**Lipids in livers of female control mice on a high-fat, high-fructose, cholesterol-rich diet**

Female Alb-Cre mice, the littermate controls of a hepatocyte PGC-1α4 transgenic line, were fed a high-fat, high-fructose diet containing 2% cholesterol for 12 weeks from 5 weeks of age to model metabolic dysfunction-associated steatotic liver disease (MASLD). Liver lipids were extracted and profiled by untargeted reversed-phase LC-MS in positive ion mode.

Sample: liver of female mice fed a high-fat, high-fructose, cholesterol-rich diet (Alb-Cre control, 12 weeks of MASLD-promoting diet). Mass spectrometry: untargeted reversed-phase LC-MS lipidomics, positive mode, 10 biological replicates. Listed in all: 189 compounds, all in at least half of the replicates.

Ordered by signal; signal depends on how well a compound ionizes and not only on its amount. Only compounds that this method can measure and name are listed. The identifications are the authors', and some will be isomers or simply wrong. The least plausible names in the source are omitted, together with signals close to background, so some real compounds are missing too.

TG 52:3
TG 54:3
TG 50:2
TG 50:1
TG 54:4
TG 16:1_18:1_18:2
TG 16:0_16:1_18:2 or TG 14:0_18:1_18:2
CE 18:1
PC 34:1
PC 34:2
PC 36:2
PC 36:4
TG 54:5
TG 48:1
PC 36:3
PC 38:4
LPC 18:1
PC 16:0_22:6
DG 36:2
TG 14:0_16:1_18:1 or TG 16:0_16:1_16:1
PC 38:5
TG 52:1
LPC 18:2
LPC 16:0
TG 52:5
LPC 20:4
PC 36:1
PC 40:7
LPC 18:0
PC 40:6
CE 16:1
LPC 22:6
PC 38:3
TG 48:0
DG 34:2
TG 51:3
Coenzyme Q9
PE 38:6
TG 53:3
PE 38:4
PC 32:0
SM 42:2;O2
TG 56:7
SM 34:1;O2
Cholesterol
PC 32:1
TG 14:0_16:1_18:2
PC 18:2_20:4
TG 53:2
TG 53:4
SM 42:1;O2
SM 40:1;O2
PC 34:3
TG 40:0
TG 12:0_16:0_18:1 or TG 14:0_16:0_16:1
TG 46:0
TG 49:2
PE 36:4
PI 38:4
TG 49:1
PC 36:5
SM 41:1;O2
TG 42:0
TG 16:0_18:1_20:4
LPE 20:4
DG 18:0_18:1
CE 20:4
TG 50:0
TG 50:5
PE 40:6
DG 18:1_20:1
TG 44:0
LPE 22:6
SM 36:1;O2
CE 22:6
PC 40:8
PC 16:1_22:6
TG 12:0_16:1_18:1
PS 18:1_20:4
TG 54:6
PE 36:2
SM 40:2;O2
PC 40:5
DG 34:1
TG 56:6
TG 45:0
PC 38:2
SM 38:1;O2
PC 34:0
PE 34:2
TG 16:1_17:1_18:2 or TG 15:0_18:2_18:2
PC 35:2
LPC 16:1
CE 18:3
LPC 22:5
CAR 18:1
PC O-34:1
TG 14:1_16:1_18:2
PC O-38:5
LPC 20:2
LPE 18:0
PC 33:1
TG 16:1_16:1_17:1
Cer 42:1;O2
PC 32:2
PC O-36:4
DG 36:3
DG 36:0
DG 34:0
LPE 16:0
PE 16:0_18:1
PC 38:7
PC 16:1_20:4
CE 17:1
Coenzyme Q10
LPC 20:1
PC 37:4
LPC 14:0
PC 20:4_22:6
TG 15:0_16:0_18:1
LPC 20:5
PC 35:1
LPE 18:2
TG 10:0_16:0_18:2
TG 54:7
PC O-32:0
SM 34:0;O2
SM 36:2;O2
PC 42:7
PC 20:2_20:4
SM 39:1;O2
PC 30:0
LPC 17:0
CE 18:0
PC 20:3_20:4
CAR 20:1
PC 40:4
TG 56:8
CAR 16:0
PE 36:1
LPC 22:4
SM 41:2;O2
PC 37:3
PC 39:6
PC 37:2
CAR 18:0
GlcCer 42:1;O2
PC 38:1
TG 50:6
PS 16:0_22:6
PC O-38:6
PC 33:2
GlcCer 40:1;O2
PC O-34:2
PC 38:6
GlcCer 41:1;O2
PI 38:3
LPC 17:1
PE 38:5
PC 14:0_22:6
PE 18:0_22:5
LPS 20:4
PI 36:4
PC 39:5
PC 34:4
SM 34:2;O2
SM 35:1;O2
PC 42:9
PC 37:5
GlcCer 42:2;O2
PC 37:6
LPE 18:1
LPC O-18:0
PC 35:4
GlcCer 34:1;O2
CAR 18:2
PC 18:1_22:5
DG 16:2_18:2
LPE 22:5
TG 48:4
LPC 20:0
LPC 15:0
TG 48:5
SM 18:1;O2/16:0;O
PE 16:0_20:5
PE 20:2_20:4
PI 18:1_18:2
LPE 20:5
PE 18:1_22:5

Triglycerides with 50–54 acyl carbons lead the list, followed by cholesteryl oleate, phosphatidylcholines and lysophosphatidylcholines, as expected for a fatty liver. Ionization efficiency differs between lipid classes, so ranks across classes do not reflect relative amounts.